Title: Metabolites in jejunal contents of control male C57BL/6 mice

A 3-cm segment of jejunum was taken from untreated adult male C57BL/6 mice, and its luminal contents were scraped off. The contents were extracted with cold aqueous methanol and profiled by untargeted reverse-phase LC-MS in positive ion mode. The jejunum is the main site of nutrient absorption in the small intestine.

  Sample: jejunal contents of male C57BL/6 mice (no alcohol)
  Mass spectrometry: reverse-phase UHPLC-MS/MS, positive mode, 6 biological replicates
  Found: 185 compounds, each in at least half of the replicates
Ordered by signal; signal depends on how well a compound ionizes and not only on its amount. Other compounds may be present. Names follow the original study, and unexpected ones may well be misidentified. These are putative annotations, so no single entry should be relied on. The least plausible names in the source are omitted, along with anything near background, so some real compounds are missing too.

{"rank": 1, "name": "Tyrosine"}
{"rank": 2, "name": "Phenylalanine"}
{"rank": 3, "name": "Methionine"}
{"rank": 4, "name": "Valine"}
{"rank": 5, "name": "Creatine"}
{"rank": 6, "name": "Proline"}
{"rank": 7, "name": "Hypoxanthine"}
{"rank": 8, "name": "Arginine"}
{"rank": 9, "name": "Glutamic acid"}
{"rank": 10, "name": "Pyroglutamic acid"}
{"rank": 11, "name": "Taurocholic acid"}
{"rank": 12, "name": "Nicotinic acid"}
{"rank": 13, "name": "LPC 18:2"}
{"rank": 14, "name": "gamma-Glu-Leu"}
{"rank": 15, "name": "Glutamine"}
{"rank": 16, "name": "CAR 2:0"}
{"rank": 17, "name": "Carnitine"}
{"rank": 18, "name": "Betaine"}
{"rank": 19, "name": "Spermidine"}
{"rank": 20, "name": "Uracil"}
{"rank": 21, "name": "Gly-Leu"}
{"rank": 22, "name": "Threonine"}
{"rank": 23, "name": "Aspartic acid"}
{"rank": 24, "name": "Ala-Val"}
{"rank": 25, "name": "Lysine"}
{"rank": 26, "name": "Thymine"}
{"rank": 27, "name": "LPC 18:0"}
{"rank": 28, "name": "7-Ketolithocholic acid"}
{"rank": 29, "name": "LPC 22:6"}
{"rank": 30, "name": "Gly-Val"}
{"rank": 31, "name": "Inosine"}
{"rank": 32, "name": "Gly-Tyr"}
{"rank": 33, "name": "Isoleucine"}
{"rank": 34, "name": "N-Acetylornithine"}
{"rank": 35, "name": "Gly-Phe"}
{"rank": 36, "name": "Ornithine"}
{"rank": 37, "name": "gamma-Glu-Cys"}
{"rank": 38, "name": "LPC 20:4"}
{"rank": 39, "name": "Leu-Ala"}
{"rank": 40, "name": "Thr-Leu"}
{"rank": 41, "name": "gamma-Glu-Glu"}
{"rank": 42, "name": "Glu-Gln"}
{"rank": 43, "name": "Citrulline"}
{"rank": 44, "name": "Asparagine"}
{"rank": 45, "name": "LPE 18:0"}
{"rank": 46, "name": "Creatinine"}
{"rank": 47, "name": "Cysteine"}
{"rank": 48, "name": "Glutathione"}
{"rank": 49, "name": "Pro-Gly"}
{"rank": 50, "name": "Ala-Ala"}
{"rank": 51, "name": "Dihydrothymine"}
{"rank": 52, "name": "Cytosine"}
{"rank": 53, "name": "Adenine"}
{"rank": 54, "name": "Ala-Ile"}
{"rank": 55, "name": "Genistein"}
{"rank": 56, "name": "LPE 18:2"}
{"rank": 57, "name": "Linoleoyl ethanolamide"}
{"rank": 58, "name": "Asp-Phe"}
{"rank": 59, "name": "Glu-Thr"}
{"rank": 60, "name": "4-Acetamidobutanoic acid"}
{"rank": 61, "name": "Ala-Gln"}
{"rank": 62, "name": "LPC 18:3"}
{"rank": 63, "name": "Ergothioneine"}
{"rank": 64, "name": "CAR 3:0"}
{"rank": 65, "name": "Trigonelline"}
{"rank": 66, "name": "LPC 16:0"}
{"rank": 67, "name": "Gly-Pro"}
{"rank": 68, "name": "AMP"}
{"rank": 69, "name": "Ala-Lys"}
{"rank": 70, "name": "LPE 22:6"}
{"rank": 71, "name": "Deoxyguanosine"}
{"rank": 72, "name": "4-Guanidinobutanoic acid"}
{"rank": 73, "name": "dAMP"}
{"rank": 74, "name": "LPE 20:4"}
{"rank": 75, "name": "N6-Acetyllysine"}
{"rank": 76, "name": "N6,N6,N6-Trimethyllysine"}
{"rank": 77, "name": "Ala-Pro"}
{"rank": 78, "name": "Urocanic acid"}
{"rank": 79, "name": "Val-Pro"}
{"rank": 80, "name": "LPC 15:0"}
{"rank": 81, "name": "Cytidine"}
{"rank": 82, "name": "Phytosphingosine"}
{"rank": 83, "name": "Riboflavin"}
{"rank": 84, "name": "Cys-Gly"}
{"rank": 85, "name": "Ala-Tyr"}
{"rank": 86, "name": "Carnosine"}
{"rank": 87, "name": "Tyr-Ala"}
{"rank": 88, "name": "7-Methylguanine"}
{"rank": 89, "name": "Nicotinamide"}
{"rank": 90, "name": "CAR 18:1"}
{"rank": 91, "name": "S-Adenosylmethionine"}
{"rank": 92, "name": "LPC 20:5"}
{"rank": 93, "name": "Phe-Phe"}
{"rank": 94, "name": "CMP"}
{"rank": 95, "name": "Dihydrouracil"}
{"rank": 96, "name": "N1-Methyl-4-pyridone-3-carboxamide"}
{"rank": 97, "name": "Deoxycytidine"}
{"rank": 98, "name": "Kynurenine"}
{"rank": 99, "name": "Pyridoxal"}
{"rank": 100, "name": "1-Methyladenosine"}
{"rank": 101, "name": "5-Hydroxytryptophan"}
{"rank": 102, "name": "Thiamine"}
{"rank": 103, "name": "LPC 17:0"}
{"rank": 104, "name": "Glycitein"}
{"rank": 105, "name": "Sphingosine"}
{"rank": 106, "name": "N-Acetylglucosamine"}
{"rank": 107, "name": "GMP"}
{"rank": 108, "name": "N-Acetylleucine"}
{"rank": 109, "name": "Histamine"}
{"rank": 110, "name": "1-Methylhistidine"}
{"rank": 111, "name": "Indole"}
{"rank": 112, "name": "S-Adenosylhomocysteine"}
{"rank": 113, "name": "Choline"}
{"rank": 114, "name": "Methylimidazoleacetic acid"}
{"rank": 115, "name": "LPE 16:1"}
{"rank": 116, "name": "Guanidoacetic acid"}
{"rank": 117, "name": "CAR 16:1"}
{"rank": 118, "name": "LPE 18:1"}
{"rank": 119, "name": "1-Methylguanine"}
{"rank": 120, "name": "Pro-Hyp"}
{"rank": 121, "name": "LPC 20:2"}
{"rank": 122, "name": "LPC 20:1"}
{"rank": 123, "name": "GABA"}
{"rank": 124, "name": "CAR 14:1"}
{"rank": 125, "name": "Palmitoylethanolamide"}
{"rank": 126, "name": "Maltose"}
{"rank": 127, "name": "dCMP"}
{"rank": 128, "name": "CAR 18:0"}
{"rank": 129, "name": "LPC 18:1"}
{"rank": 130, "name": "LPE 16:0"}
{"rank": 131, "name": "Hypotaurine"}
{"rank": 132, "name": "LPC 22:5"}
{"rank": 133, "name": "N8-Acetylspermidine"}
{"rank": 134, "name": "Retinol"}
{"rank": 135, "name": "N-Acetylcadaverine"}
{"rank": 136, "name": "CAR 6:0"}
{"rank": 137, "name": "Tyr-Tyr"}
{"rank": 138, "name": "N-Acetylphenylalanine"}
{"rank": 139, "name": "LPC 22:4"}
{"rank": 140, "name": "Deoxyadenosine"}
{"rank": 141, "name": "Methylmalonic acid"}
{"rank": 142, "name": "5'-Methylthioadenosine"}
{"rank": 143, "name": "Adenosine"}
{"rank": 144, "name": "Saccharopine"}
{"rank": 145, "name": "PC 16:0_16:0"}
{"rank": 146, "name": "LPC 20:3"}
{"rank": 147, "name": "Phenylacetylglycine"}
{"rank": 148, "name": "FMN"}
{"rank": 149, "name": "UMP"}
{"rank": 150, "name": "Sphinganine"}
{"rank": 151, "name": "5-Hydroxyindoleacetic acid"}
{"rank": 152, "name": "N-Acetylaspartic acid"}
{"rank": 153, "name": "Anserine"}
{"rank": 154, "name": "Glucose 1-phosphate"}
{"rank": 155, "name": "MG 18:0"}
{"rank": 156, "name": "Biliverdin"}
{"rank": 157, "name": "DG 16:0_18:2"}
{"rank": 158, "name": "Indolelactic acid"}
{"rank": 159, "name": "Deoxyuridine"}
{"rank": 160, "name": "Glucose 6-phosphate"}
{"rank": 161, "name": "LPE 22:5"}
{"rank": 162, "name": "SPB 16:1;O2"}
{"rank": 163, "name": "Serotonin"}
{"rank": 164, "name": "CAR 16:0"}
{"rank": 165, "name": "N-Acetyltryptophan"}
{"rank": 166, "name": "MG 20:4"}
{"rank": 167, "name": "Phenylacetylglutamine"}
{"rank": 168, "name": "Sedoheptulose 7-phosphate"}
{"rank": 169, "name": "PE 18:2_18:2"}
{"rank": 170, "name": "PE 18:1_18:2"}
{"rank": 171, "name": "SM 34:1;O2"}
{"rank": 172, "name": "MG 18:1"}
{"rank": 173, "name": "Cyclo(Pro-Tyr)"}
{"rank": 174, "name": "LPE 17:0"}
{"rank": 175, "name": "CAR 10:0"}
{"rank": 176, "name": "N1-Acetylspermine"}
{"rank": 177, "name": "Gondoic acid"}
{"rank": 178, "name": "Acetylglycine"}
{"rank": 179, "name": "Genistin"}
{"rank": 180, "name": "Cholesterol"}
{"rank": 181, "name": "MG 16:0"}
{"rank": 182, "name": "PE O-18:2_22:6"}
{"rank": 183, "name": "LPC 20:0"}
{"rank": 184, "name": "Cystathionine"}
{"rank": 185, "name": "PE 18:0_18:1"}

The list is led by free amino acids, chiefly tyrosine, phenylalanine, methionine and valine, together with many dipeptides, which fits digesta undergoing protein digestion. Taurocholic acid and lysophosphatidylcholines reflect bile in the lumen.